## Glu-Trp

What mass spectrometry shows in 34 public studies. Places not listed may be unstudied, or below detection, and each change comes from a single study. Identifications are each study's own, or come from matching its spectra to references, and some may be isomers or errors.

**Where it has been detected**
- colon contents (Mus musculus)  5 studies
- feces (Homo sapiens)  4 studies
- feces (Mus musculus)  4 studies
- cecal contents (Mus musculus)  3 studies
- intestinal contents (Acrossocheilus fasciatus)  1 study
- liver (Aquarana catesbeiana)  1 study
- rumen fluid (Bos grunniens)  1 study
- rumen fluid (Capra hircus)  1 study
- seed (Chenopodium album)  1 study
- seed (Chenopodium formosanum)  1 study
- seed (Chenopodium quinoa)  1 study
- hindgut (Cyprinus carpio)  1 study
- hindgut (Cyprinus carpio with Aeromonas hydrophila)  1 study
- jejunal contents (Gallus gallus)  1 study
- saliva (Homo sapiens)  1 study
- blood plasma (Homo sapiens)  1 study
- colon (Macaca fascicularis)  1 study
- intestinal contents (Micropterus salmoides)  1 study
- colonic contents (Mus musculus)  1 study
- liver (Mus musculus)  1 study
- rumen fluid (Ovis aries)  1 study
- intestinal contents (Siniperca chuatsi)  1 study
- fermented mung bean sour liquid (microbial community with Vigna radiata)  1 study

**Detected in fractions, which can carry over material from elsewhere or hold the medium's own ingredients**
- cultured cells, culture medium (Akkermansia muciniphila)  1 study
- cultured cells, culture medium (Myxococcus xanthus)  1 study

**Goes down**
- infants vs their mothers, 3 months postpartum [stool of human infants vs stool of postpartum mothers]: 5.9x (n=41)
- 24 h vs 1 h of fermentation [mung bean sour liquid, a traditionally fermented food]: 1.9x (n=6)